## Serum lipids of healthy adults measured by reversed-phase LC-MS in positive mode

Serum from healthy adults, collected as controls in a study of osteoarticular tuberculosis, was extracted with methanol and methyl tert-butyl ether. The lipid extract was separated on a C18-type reversed-phase column and detected in positive ion mode, which favours choline-containing lipids such as phosphatidylcholines and sphingomyelins.

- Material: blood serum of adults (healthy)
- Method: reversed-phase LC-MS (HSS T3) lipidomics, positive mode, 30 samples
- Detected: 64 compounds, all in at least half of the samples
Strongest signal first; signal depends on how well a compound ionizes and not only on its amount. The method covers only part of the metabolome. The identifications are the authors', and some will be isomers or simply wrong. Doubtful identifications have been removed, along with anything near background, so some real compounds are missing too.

PC 16:0_18:2; PC 18:0_18:2; PC 16:0_18:1; PC 16:0_20:4; PC 18:0_20:4; PC 18:2_20:4; SM 18:0;O2/16:1; SM 18:1;O2/24:1; LPC 16:0; PC 18:0_22:6; PC 18:0_20:3; PC 18:0_18:1; SM 18:0;O2/22:1; PC O-16:0_20:4; SM 18:1;O2/22:1; LPC 18:0; SM 18:0;O2/24:1; SM 18:0;O2/18:1; PC 16:0_16:0; PC 16:0_18:3.
LPC 18:2; SM 18:1;O2/20:0; PC 18:0_20:2; PC 16:0_16:1; PC 20:3_20:4; SM 18:1;O2/18:1; LPC 18:1; PC O-16:1/18:0; PC 18:0_22:5; PE P-16:0/22:4; PC 16:0_18:0; PC 15:0_18:2; LPC 20:4; PC P-18:0/18:1; SM 18:1;O2/14:0; PC 14:0_18:2; PE 18:0_20:4; PC O-16:0/16:1; PE 18:0_18:2; Cer 18:1;O2/16:0.
PE 16:0_22:6; PE P-18:0_18:2; PE 18:0_22:6; PC 15:0_20:4; PC 14:0_16:0; LPC 22:6; LPC 17:0; Cer 18:1;O2/24:1; PC 18:1_20:0; PC 14:0_20:4; LPC 20:3; LPC 16:1; PC 20:4_20:4; PE 16:0_20:4; PE 16:0_18:2; Cer 18:0;O2/22:1; LPC O-16:1; PC 18:0_18:0; LPC O-18:1; LPC 14:0.
LPC 20:2; LPC 22:5; LPC 20:1; LPE 18:2.

Phosphatidylcholines carrying palmitate or stearate paired with linoleate, oleate or arachidonate lead the list, followed by sphingomyelins, lysophosphatidylcholines, and smaller signals from phosphatidylethanolamines and ceramides. Chain assignments come from an untargeted database search, so isomeric species with the same total composition, for example among the sphingomyelins, may not be resolved correctly.